## Tricin

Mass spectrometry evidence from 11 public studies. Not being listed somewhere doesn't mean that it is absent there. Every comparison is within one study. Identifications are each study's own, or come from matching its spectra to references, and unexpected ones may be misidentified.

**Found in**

leaf (Triticum aestivum) | 2 studies
leaf (Arrhenatherum elatius) | 1 study
grain (Avena sativa) | 1 study
leaf (Bromus erectus) | 1 study
leaf (Festuca rubra) | 1 study
leaf (Medicago x varia) | 1 study
seed (Oryza sativa) | 1 study
rumen contents (Ovis aries) | 1 study
leaf (Trisetum flavescens) | 1 study
anther (Triticum aestivum with Fusarium graminearum) | 1 study
grain (Triticum aestivum) | 1 study
leaf (Triticum aestivum with Zymoseptoria tritici) | 1 study
leaf (Zea mays) | 1 study
pasture forage (microbial community) | 1 study

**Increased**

colonized by wild-type Trichoderma virens vs uninoculated — roots of 5-day-old hydroponically grown Zea mays seedlings — 2.1× (n=10)
10 vs 7 days after flowering, cultivar Nipponbare — developing grains of field-grown Oryza sativa — 2× (n=4)
14 vs 10 days after flowering, cultivar Nongken 58 — developing grains of field-grown Oryza sativa — 3.1× (n=4)

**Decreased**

PEG-6000 osmotic stress (48 h) vs before treatment — leaves of Zea mays B73 seedlings — 2.2× (n=3)
PEG-6000 osmotic stress (96 h) vs before treatment — leaves of Zea mays B73 seedlings — 1.5× (n=3)
Zymoseptoria tritici inoculated vs mock-inoculated, 3 days after inoculation — third leaves of Triticum aestivum cv. Alixan plants — 1.9× (n=9)
42 vs 28 days after flowering, cultivar Nipponbare — developing grains of field-grown Oryza sativa — 1.5× (n=4)
42 vs 28 days after flowering, cultivar Qingfengai — developing grains of field-grown Oryza sativa — 5.2× (n=4)